# Metabolites detected in human cerebral artery thrombi by reverse-phase LC-MS in positive mode

Clots removed by mechanical thrombectomy from the brain arteries of patients with acute ischemic stroke were homogenized and their small molecules extracted with methanol. Part of the patients received intravenous alteplase, a recombinant tissue plasminogen activator, before clot retrieval. Positive ionization favours basic compounds such as amines, amino acids, carnitines and choline-containing lipids.

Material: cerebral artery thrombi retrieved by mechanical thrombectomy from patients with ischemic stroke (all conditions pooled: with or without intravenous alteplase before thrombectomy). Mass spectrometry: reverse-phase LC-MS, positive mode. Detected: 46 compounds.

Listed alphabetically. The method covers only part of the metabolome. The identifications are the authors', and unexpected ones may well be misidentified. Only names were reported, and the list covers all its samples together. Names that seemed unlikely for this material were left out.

  Adenine
  Alanine
  Arachidoyl ethanolamide
  Arginine
  Asparagine
  Aspartic acid
  Betaine
  CAR 16:0
  Carnitine
  Carnosine
  Choline
  Citrulline
  Creatine
  Creatinine
  Deoxycarnitine
  Glucose
  Glutamic acid
  Glutamine
  Glycerophosphocholine
  GMP
  Histamine
  Histidine
  Hypoxanthine
  Ile-Leu
  IMP
  Leu-Phe
  Leucine
  LPC 16:0
  Lysine
  Methionine
  N6,N6,N6-Trimethyllysine
  N8-Acetylspermidine
  Nicotinamide
  Ornithine
  Phenylalanine
  Phosphocholine
  Proline
  Serine
  Spermidine
  Spermine
  Sphingosine
  Stachydrine
  Taurine
  Threonine
  Trigonelline
  Tyrosine

Polyamines (putrescine pathway products spermidine, spermine and N8-acetylspermidine), choline metabolites (choline, phosphocholine, glycerophosphocholine, LPC 16:0) and carnitine species (carnitine, deoxycarnitine, CAR 16:0) are all detected. Histamine, stored in basophils, and sphingosine, the precursor of the platelet-released mediator sphingosine 1-phosphate, are also among the names. Because a thrombus contains trapped blood, much of the list overlaps with circulating plasma and red cell metabolites.